TG 18:3_32:1

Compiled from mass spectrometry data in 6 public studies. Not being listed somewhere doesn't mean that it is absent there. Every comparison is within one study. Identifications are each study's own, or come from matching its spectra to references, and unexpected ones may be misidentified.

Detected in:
  786-O xenograft tumor (Homo sapiens with Mus musculus) | 1 study
  blood serum (Homo sapiens) | 1 study
  blood plasma (Homo sapiens) | 1 study
  breast cancer cell lines (Homo sapiens) | 1 study
  EO771 cells (Mus musculus) | 1 study

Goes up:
  EDTA blood plasma of adults; 6-month convalescence vs acute COVID-19: 1.8× (n=117)
  mouse EO771 breast cancer cells; palmitoleic acid (5 µM, 2 days) vs DMSO: 4.4× (n=3)

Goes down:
  upper jaw bone around the first molar extraction site of 10-week-old mice; lymphatic endothelial cell ablation (Lyve1-DTA) vs Lyve1-tdTomato control, both after tooth extraction: 1.9× (n=6)